Metabolites detected in spent culture medium of human IVF blastocysts (negative-ion LC-MS)

Human embryos from IVF or ICSI treatment were each cultured in a small drop of a commercial single-step medium supplemented with human serum albumin and overlaid with paraffin oil. After the blastocyst was transferred, the spent medium was collected and analysed by untargeted reversed-phase liquid chromatography–mass spectrometry in negative ion mode. Because the embryo takes up and releases only small amounts of metabolites, spent medium mostly reflects the composition of the fresh medium, with the embryo's activity superimposed. This list pools media from embryos that did and did not go on to produce a pregnancy or live birth.

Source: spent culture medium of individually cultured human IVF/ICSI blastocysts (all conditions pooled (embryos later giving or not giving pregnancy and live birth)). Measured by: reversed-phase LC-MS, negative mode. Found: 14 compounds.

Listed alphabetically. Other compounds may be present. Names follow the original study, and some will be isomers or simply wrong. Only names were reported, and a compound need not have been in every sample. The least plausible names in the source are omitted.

  3-Hydroxybutyric acid
  Ala-Gln
  Capric acid
  Glucose
  Glutamine
  HEPES
  Heptadecanoic acid
  Histidine
  Linoleic acid
  Methionine
  Oleic acid
  Pentadecanoic acid
  Phenylalanine
  Pyruvic acid

Many of the names are standard culture-medium ingredients: glucose and pyruvate as energy sources, amino acids, the buffer HEPES, and the dipeptide Ala-Gln, a heat-stable substitute for glutamine. The long-chain fatty acids such as oleic and linoleic acid may be carried into the medium bound to the added serum albumin. 3-Hydroxybutyric acid, a ketone body, was also detected.